# Metabolites detected in human blood plasma from lymphoma patients and healthy controls (positive-ion LC-MS)

Plasma from newly diagnosed, untreated diffuse large B-cell lymphoma patients and healthy controls was analysed by untargeted reversed-phase LC-MS in positive-ion mode. The study centres on gut microbiota-driven tryptophan metabolism, which produces indoles through bacterial pathways and kynurenine or serotonin derivatives through host pathways. The list pools all participants and gives only the identities of compounds detected, not their amounts.

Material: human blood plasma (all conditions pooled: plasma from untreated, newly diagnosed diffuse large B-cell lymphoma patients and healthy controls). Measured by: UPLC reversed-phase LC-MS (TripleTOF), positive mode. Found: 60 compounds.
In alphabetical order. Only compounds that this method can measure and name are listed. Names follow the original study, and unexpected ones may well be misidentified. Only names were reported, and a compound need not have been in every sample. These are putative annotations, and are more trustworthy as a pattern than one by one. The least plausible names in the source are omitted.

• 2-Methylbutyrylcarnitine
• Alanine
• Biliverdin
• Caffeine
• CAR 10:0
• CAR 10:1
• CAR 16:0
• CAR 2:0
• CAR 3:0
• CAR 4:0
• CAR 6:0
• Carnitine
• Choline
• Creatine
• Creatinine
• Deoxycarnitine
• Ergothioneine
• gamma-Glu-Leu
• gamma-Glu-Val
• Glutamine
• Glutarylcarnitine
• Glycerophosphocholine
• Glycocholic acid
• Glycodeoxycholic acid
• Hippuric acid
• Histidine
• Indole-3-propionic acid
• Kynurenic acid
• Kynurenine
• LPC 15:0
• LPC 16:1
• LPC 17:0
• LPC 18:0
• LPC 22:6
• LPE 16:0
• LPE 22:6
• Methionine
• N1-Methyl-2-pyridone-5-carboxamide
• N6,N6,N6-Trimethyllysine
• Paraxanthine
• PC 16:0_16:1
• PC 16:0_18:2
• PC 16:0_18:3
• PC 16:0_20:4
• PC O-18:0/22:6
• PC P-18:0/20:4
• PE O-16:1_22:6
• Phe-Pro
• Phenylacetylglutamine
• Pipecolic acid
• Proline
• Pyroglutamic acid
• S1P
• SM 16:1;O2/18:1
• SM 18:1;O2/16:0
• Sphinganine
• Sphingosine
• Threonine
• Trimethylamine N-oxide
• Tyrosine

Both host and microbial branches of tryptophan metabolism are represented: kynurenine and kynurenic acid come from the host kynurenine pathway, and indole-3-propionic acid is a product of gut bacteria. Other groups on the list include short- and medium-chain acylcarnitines, sphingoid bases with sphingosine-1-phosphate, and trimethylamine N-oxide. Caffeine and its metabolite paraxanthine reflect the participants' diet.